== Fatty acids and bile acids in mouse blood plasma by LC-TOFMS, negative mode ==

Vena cava plasma from adult mice, wild-type or heterozygous for a Kmt2c frameshift mutation that reduces this autism-associated histone methyltransferase, was analysed by liquid chromatography with negative-mode time-of-flight mass spectrometry. This mode favours acidic lipids such as free fatty acids and bile acids. Names from the two genotypes are pooled.

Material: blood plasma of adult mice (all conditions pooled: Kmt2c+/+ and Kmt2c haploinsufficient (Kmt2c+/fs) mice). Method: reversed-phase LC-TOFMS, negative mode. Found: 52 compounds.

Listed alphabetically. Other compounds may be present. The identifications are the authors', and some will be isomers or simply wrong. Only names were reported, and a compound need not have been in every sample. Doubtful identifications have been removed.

2-Hydroxymyristic acid; Arachidic acid; Arachidonic acid; Behenic acid; Chenodeoxycholic acid; Cholesterol sulfate; Cholic acid; Daidzein; Dihomo-gamma-linolenic acid; EPA; Erucic acid; FA 15:1; FA 17:1; FA 18:3; FA 20:1; FA 20:2; FA 20:3; FA 22:3; FA 22:4; FA 22:5; FA 22:6; FA 24:1; FA 24:2; FA 24:4; FA 24:5.
Genistein; Glycocholic acid; Glycodeoxycholic acid; Heneicosanoic acid; Heptadecanoic acid; Hexacosanoic acid; Hyodeoxycholic acid; Lignoceric acid; Linoleic acid; Lithocholic acid; LPE 18:1; Myristic acid; Nonadecanoic acid; Oleic acid; Palmitic acid; Palmitoleic acid; Pentacosanoic acid; Pentadecanoic acid; PG 16:0_16:0; Stearic acid; Taurochenodeoxycholic acid; Taurocholic acid; Taurodeoxycholic acid; Taurolithocholic acid; Tauroursodeoxycholic acid.
Tricosanoic acid; Ursodeoxycholic acid.

Free fatty acids spanning saturated, monounsaturated and polyunsaturated species from 14 to 26 carbons dominate, including arachidonic acid, EPA and FA 22:6. Most of the conjugated bile acids are taurine conjugates, consistent with the preference of mice for taurine conjugation, and hyodeoxycholic acid is a secondary bile acid formed by gut bacteria. Daidzein and genistein are soy isoflavones that likely come from the diet.